== Verbascose ==

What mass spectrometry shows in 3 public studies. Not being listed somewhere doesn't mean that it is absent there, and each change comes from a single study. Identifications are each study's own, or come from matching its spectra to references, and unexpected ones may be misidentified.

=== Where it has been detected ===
seed (Amaranthus caudatus)  1 study
seed (Amaranthus cruentus)  1 study
seed (Amaranthus hypochondriacus)  1 study
intestinal contents (Cyprinus carpio)  1 study
seed (Medicago truncatula)  1 study